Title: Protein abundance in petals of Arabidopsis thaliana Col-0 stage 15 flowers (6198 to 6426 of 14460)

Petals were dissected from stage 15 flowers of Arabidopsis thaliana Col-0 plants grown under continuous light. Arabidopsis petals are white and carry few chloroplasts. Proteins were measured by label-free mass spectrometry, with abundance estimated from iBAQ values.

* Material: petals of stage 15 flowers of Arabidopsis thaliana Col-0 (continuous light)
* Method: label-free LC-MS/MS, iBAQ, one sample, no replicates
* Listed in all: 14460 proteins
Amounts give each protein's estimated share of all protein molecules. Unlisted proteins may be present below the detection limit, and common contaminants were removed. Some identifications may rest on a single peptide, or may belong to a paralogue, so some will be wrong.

Gene	Protein	Abundance (ppm)
At1g80270	Pentatricopeptide repeat-containing protein At1g80270, mitochondrial	11
At1g04900	Protein arginine methyltransferase NDUFAF7	11
ISA1	Isoamylase 1, chloroplastic	11
OFUT36	O-fucosyltransferase 36	11
At5g37710	Alpha/beta-Hydrolases superfamily protein	11
PPRD2	Polyprenal reductase 2	11
At5g52420	DUF7733 domain-containing protein	11
AT5G59770		11
At1g35420	Carboxymethylenebutenolidase homolog	11
NPF3.1	Protein NRT1/ PTR FAMILY 3.1	11
At5g59480	Putative ripening-related protein-like	11
MED19A	Mediator of RNA polymerase II transcription subunit 19a	11
At5g35970	AT5G35970 protein	11
OPT4	Oligopeptide transporter 4	11
PSY1	Phytoene synthase 1, chloroplastic	11
At2g44770	ELMO/CED-12 family protein	11
At5g44410	Berberine bridge enzyme-like 27	11
At1g30820	CTP synthase	11
FH	Frataxin, mitochondrial	11
At5g14600	tRNA (adenine(58)-N(1))-methyltransferase	11
CIPK12	CBL-interacting serine/threonine-protein kinase 12	11
At4g15010	AT4G15010 protein	11
At1g71350	At1g71350	11
At3g03060	AAA+ ATPase domain-containing protein	11
At5g66090	Cell wall integrity/stress response component	11
At4g28025	Uncharacterized protein At4g28025	11
MED17	Mediator of RNA polymerase II transcription subunit 17	11
At5g66810	CTLH domain-containing protein	11
At1g54730	Sugar transporter ERD6-like 5	11
MAP1D	Methionine aminopeptidase 1D, chloroplastic/mitochondrial	11
At1g24240	At1g24240/F3I6_17	11
BSH	Chromatin structure-remodeling complex protein BSH	11
At4g33180	Alpha/beta-Hydrolases superfamily protein	11
PHOX1	Protein PHOX1	11
HXK3	Hexokinase-3	11
MED26C	Probable mediator of RNA polymerase II transcription subunit 26c	11
CXIP4	CAX-interacting protein 4	11
At3g02510	Regulator of chromosome condensation (RCC1) family protein	11
RD21C	Probable cysteine protease RD21C	11
FIGL1	ATPase family AAA domain-containing protein FIGL1	11
At1g07700	Thioredoxin-like 4, chloroplastic	11
HIPP06	Heavy metal-associated isoprenylated plant protein 6	11
At1g28140	F3H9.20 protein	11
At3g51100	Altered inheritance of mitochondria protein	11
KAS	3-oxoacyl-[acyl-carrier-protein] synthase, mitochondrial	11
AT5G63060		11
At3g51890	Clathrin light chain 3	11
PLGG1	Plastidal glycolate/glycerate translocator 1, chloroplastic	11
At1g09500	AT1G09500 protein	11
PCO3	Plant cysteine oxidase 3	11
At1g32160	At1g32160/F3C3_6	11
At5g51010	Rubredoxin-like superfamily protein	11
CHMP1A	ESCRT-related protein CHMP1A	11
AT2G45730		11
PRA1E	PRA1 family protein E	11
AT3G49800		10
COX19-2		10
BAM9	Inactive beta-amylase 9	10
At1g15280	Uncharacterized protein At1g15280	10
ARID5	AT-rich interactive domain-containing protein 5	10
PDLP7	Plasmodesmata-located protein 7	10
At4g40050	Signal transducer, putative (DUF3550/UPF0682)	10
CYP81F1	Cytochrome P450 81F1	10
IYO	Transcriptional elongation regulator MINIYO	10
At4g10360	AT4G10360 protein	10
HSFA1B	Heat stress transcription factor A-1b	10
AT3G10630	Glycosyltransferase	10
GEK1	D-aminoacyl-tRNA deacylase	10
At1g74530	At1g74530	10
At3g28670	At3g28670	10
At3g61480	Quinoprotein amine dehydrogenase, beta chain-like RIC1-like guanyl-nucleotide exchange factor	10
CYSTM12	Protein CYSTEINE-RICH TRANSMEMBRANE MODULE 12	10
NF-YB11	DNA polymerase II subunit B4	10
BIG1	Brefeldin A-inhibited guanine nucleotide-exchange protein 1	10
EDA30	Protein EMBRYO SAC DEVELOPMENT ARREST 30	10
ENAP1	Trihelix transcription factor ENAP1	10
At2g46080	(thale cress) hypothetical protein	10
At5g37590	Tetratricopeptide repeat (TPR)-like superfamily protein	10
RBL	Protein RBL	10
B3GALT3	Probable beta-1,3-galactosyltransferase 3	10
RAF20	RAF-like serine/threonine-protein kinase 20	10
NFYB3	Nuclear transcription factor Y subunit B-3	10
TMN10	Transmembrane 9 superfamily member 10	10
ELP1	Elongator complex protein 1	10
CAR11	Protein C2-DOMAIN ABA-RELATED 11	10
RALFL19	Protein RALF-like 19	10
PDIL1-5	Protein disulfide isomerase-like 1-5	10
MCU2	Calcium uniporter protein 2, mitochondrial	10
MFDR	NADPH:adrenodoxin oxidoreductase, mitochondrial	10
GAUT13	Probable galacturonosyltransferase 13	10
ARP5	Actin-related protein 5	10
At3g05150	Sugar transporter ERD6-like 8	10
At1g70820	phosphoglucomutase (alpha-D-glucose-1,6-bisphosphate-dependent)	10
ARPC2A	Actin-related protein 2/3 complex subunit 2A	10
ENODL8	Early nodulin-like protein 8	10
SYP21	Syntaxin-21	10
EREL1	PX domain-containing protein EREL1	10
TBL14	Protein trichome birefringence-like 14	10
ADT1	Arogenate dehydratase/prephenate dehydratase 1, chloroplastic	10
At2g24330	Uncharacterized protein At2g24330	10
PP2A10	Protein PHLOEM PROTEIN 2-LIKE A10	10
At1g71170	Probable 3-hydroxyisobutyrate dehydrogenase-like 2, mitochondrial	10
At1g15400	Uncharacterized protein At1g15400	10
IAN13	Immune-associated nucleotide-binding protein 13	10
EMB2756		10
At3g08960	ARM repeat superfamily protein	10
CYP26-2	Peptidyl-prolyl cis-trans isomerase CYP26-2, chloroplastic	10
At5g28830	Calcium-binding EF hand family protein	10
LCR31	Defensin-like protein 153	10
ARP9	Actin-related protein 9	10
HISN5B	Imidazoleglycerol-phosphate dehydratase 2, chloroplastic	10
At2g26680	Expressed protein	10
At5g59460	Scarecrow-like transcription factor 11 (SCL11)	10
At5g65205	AT5g10050/T31P16_40	10
At5g36290	GDT1-like protein 3	10
PAT13	Probable protein S-acyltransferase 13	10
ANN4	Annexin D4	10
At4g16146	cAMP-regulated phosphoprotein 19-related protein	10
UBC18	Probable ubiquitin-conjugating enzyme E2 18	10
At1g60590	Pectin lyase-like superfamily protein	10
At2g30710	Expressed protein	10
OFUT35	O-fucosyltransferase 35	10
JOX1	Jasmonate-induced oxygenase 1	10
At4g12600	Ribosomal protein L7Ae/L30e/S12e/Gadd45 family protein	10
CKS2	Cyclin-dependent kinases regulatory subunit 2	10
At4g01210	Uncharacterized protein AT4g01210	10
LECRK41	L-type lectin-domain containing receptor kinase IV.1	10
At1g47970	At1g47970	10
At1g31550	GDSL esterase/lipase At1g31550	10
At2g21190	ER lumen protein retaining receptor family protein	10
RHON1	Rho-N domain-containing protein 1, chloroplastic	10
PSA3	Photosystem I assembly factor PSA3, chloroplastic	10
VIP5	Protein RTF1 homolog	10
At5g52180	Dbj|BAA83359.1	10
At1g50575	(thale cress) hypothetical protein	10
At4g18070	AT4G18070 protein	10
SCAMP3	Secretory carrier-associated membrane protein 3	10
At5g09300	2-oxoisovalerate dehydrogenase subunit alpha 2, mitochondrial	10
SEC5B	Exocyst complex component SEC5B	10
UGT89A2	UDP-glycosyltransferase 89A2	10
AT1G78880		10
At2g17300	Uncharacterized protein	10
AT5G23200		10
AIG2LD	AIG2-like protein D	10
DTX44	Protein DETOXIFICATION 44, chloroplastic	10
At4g11800	Uncharacterized protein AT4g11800	10
At1g64430	AT1G64430 protein	10
CID7	Polyadenylate-binding protein-interacting protein 7	10
At1g75140	Uncharacterized membrane protein At1g75140	10
At5g15810	tRNA (guanine(26)-N(2))-dimethyltransferase 1	10
At3g18230	Uncharacterized protein At3g18230	10
SERK1	Somatic embryogenesis receptor kinase 1	10
MES16	pFDCC methylesterase MES16	10
SUVH3	Histone-lysine N-methyltransferase, H3 lysine-9 specific SUVH3	10
ycf2-A	Protein Ycf2	10
DAPB3	Dihydrodipicolinate reductase-like protein CRR1, chloroplastic	10
RPA3A	Replication protein A 14 kDa subunit A	10
LYK3	LysM domain receptor-like kinase 3	10
UGT74C1	UDP-glycosyltransferase 74C1	10
CBSDUFCH2	DUF21 domain-containing protein At1g55930, chloroplastic	10
At4g21570	Organic solute transporter ostalpha protein (DUF300)	10
AT4G14350		10
At1g74320	Probable choline kinase 2	10
At4g27720	Molybdate-anion transporter	10
TOC120	Translocase of chloroplast 120, chloroplastic	10
At1g18180	3-oxo-5-alpha-steroid 4-dehydrogenase (DUF1295)	10
At5g18850	Low-density receptor-like protein	10
P67	Pentatricopeptide repeat-containing protein At4g16390, chloroplastic	10
At5g04600	(thale cress) hypothetical protein	10
CRY2	Cryptochrome-2	10
RPS9C	Small ribosomal subunit protein uS4y	10
WIP3	WPP domain-interacting protein 3	10
LAF3	Protein LONG AFTER FAR-RED 3	10
LTD	Protein LHCP TRANSLOCATION DEFECT	10
At2g46900	AT2G46900 protein	10
AHP5	Histidine-containing phosphotransfer protein 5	10
SEC61G3	Protein transport protein Sec61 subunit gamma-3	9.9
CLPF	Clp protease adapter protein ClpF, chloroplastic	9.9
ARS1	Protein ABA AND ROS SENSITIVE 1	9.9
PPH1	Protein phosphatase 2C 57	9.9
FIE	Polycomb group protein FERTILIZATION-INDEPENDENT ENDOSPERM	9.9
EIF4B3	Eukaryotic translation initiation factor 4B3	9.9
At2g10950	BSD domain-containing protein	9.9
UGT73C6	UDP-glycosyltransferase 73C6	9.9
At1g23205	(thale cress) hypothetical protein	9.9
VPS35B	Vacuolar protein sorting-associated protein 35B	9.9
ZW10	Centromere/kinetochore protein zw10 homolog	9.9
At1g23170	Uncharacterized protein	9.9
IF3-2	Translation initiation factor IF3-2, chloroplastic	9.9
SPHK1	Sphingosine kinase 1	9.9
At2g35900	Mal d 1-associated protein	9.9
At2g36410	Expressed protein	9.9
At5g05360	At5g05360	9.9
CYP86A4	Cytochrome P450 86A4	9.9
PEX1	Peroxisomal ATPase PEX1	9.9
PME23	Probable pectinesterase/pectinesterase inhibitor 23	9.9
At5g11640	Thioredoxin superfamily protein	9.8
At5g44710	Small ribosomal subunit protein mS33	9.8
At1g02020	Nitroreductase family protein	9.8
At2g18630	UPF0496 protein At2g18630	9.8
At3g53075	SUEL-type lectin domain-containing protein	9.8
CRK38	Cysteine-rich receptor-like protein kinase 38	9.8
AAP2	Amino acid permease 2	9.8
PPH	Pheophytinase, chloroplastic	9.8
SUVH1	Histone-lysine N-methyltransferase, H3 lysine-9 specific SUVH1	9.8
AT1G34350		9.8
At4g24270	RRM domain-containing protein	9.8
At1g14390	Probable LRR receptor-like serine/threonine-protein kinase At1g14390	9.8
ABCG13	ABC transporter G family member 13	9.8
AUG2	AUGMIN subunit 2	9.8
HAKAI	E3 ubiquitin-protein ligase HAKAI homolog	9.8
At1g28510	(thale cress) hypothetical protein	9.8
At3g10760	(thale cress) hypothetical protein	9.8
At1g16810	(thale cress) hypothetical protein	9.8
At4g24880	Snurportin-1	9.8
At3g17160	At3g17160	9.8
FHY3	Protein FAR-RED ELONGATED HYPOCOTYL 3	9.8
VPS15	Serine/threonine-protein kinase VPS15	9.8
FTA	Protein farnesyltransferase/geranylgeranyltransferase type-1 subunit alpha	9.8
At1g72480	Uncharacterized protein At1g72480	9.8
ASF1A	Probable histone chaperone ASF1A	9.7
CPK17	Calcium-dependent protein kinase 17	9.7
At5g65685	starch synthase	9.7
BRIZ2	BRAP2 RING ZnF UBP domain-containing protein 2	9.7
ATJ11	Chaperone protein dnaJ 11, chloroplastic	9.7
HIC	3-ketoacyl-CoA synthase 13	9.7
AT5G51260		9.7
At5g24450	Transcription factor IIIC, subunit 5	9.7
At2g35920	DExH-box ATP-dependent RNA helicase DExH1	9.7